Title: PS 40:3

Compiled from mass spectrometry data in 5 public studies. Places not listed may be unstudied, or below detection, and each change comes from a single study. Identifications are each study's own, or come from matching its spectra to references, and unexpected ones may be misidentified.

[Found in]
  foreskin fibroblasts (Homo sapiens) [1 study]
  heart left ventricle (Homo sapiens) [1 study]
  esophageal squamous cell carcinoma cells (Homo sapiens) [1 study]
  cerebral cortex (Mus musculus) [1 study]
  fruit pericarp (Solanum lycopersicum) [1 study]
  leaf (Solanum lycopersicum) [1 study]